# Cer 18:0;O3/16:0

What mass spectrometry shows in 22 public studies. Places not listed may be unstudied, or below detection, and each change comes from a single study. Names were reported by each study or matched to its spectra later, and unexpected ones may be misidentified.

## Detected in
• blood serum (Mus musculus) [5 studies]
• feces (Homo sapiens) [4 studies]
• grain (Oryza sativa) [2 studies]
• seed (Amaranthus caudatus) [1 study]
• seed (Amaranthus cruentus) [1 study]
• seed (Amaranthus hypochondriacus) [1 study]
• root (Arabidopsis thaliana) [1 study]
• cultured cells (Candida albicans) [1 study]
• colostrum (Homo sapiens) [1 study]
• blood serum (Homo sapiens) [1 study]
• meconium (Homo sapiens) [1 study]
• Panc 10.05 cells (Homo sapiens) [1 study]
• MSIE cells (Mus musculus) [1 study]
• cecal contents (Mus musculus) [1 study]
• blood plasma (Mus musculus) [1 study]
• placenta (Mus musculus) [1 study]
• fetal serum (Mus musculus) [1 study]
• feces (Mus musculus) [1 study]
• cecal content (Rattus norvegicus) [1 study]

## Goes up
• high-fat diet vs standard diet, wild type — blood serum of adult male C57BL/6J mice — 3.4-fold (n=4)
• high-fat diet vs standard diet, NQO1 transgenic — blood serum of adult male C57BL/6J mice — 2.3-fold (n=5)
• high-fat diet vs control diet, both Hi-MYC — blood serum of 24-week-old FVB mice — 4.6-fold (n=6)

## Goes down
• antibiotic treatment vs untreated — feces of female C57BL/6J mice — 21-fold (n=8)